**PC O-18:2_18:1**

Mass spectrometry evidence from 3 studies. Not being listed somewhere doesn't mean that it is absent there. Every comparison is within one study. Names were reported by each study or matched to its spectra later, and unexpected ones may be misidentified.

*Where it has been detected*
  HEK293T cells (Homo sapiens)  1 study
  cancer-associated adipocytes (Mus musculus)  1 study
  heart (Mus musculus)  1 study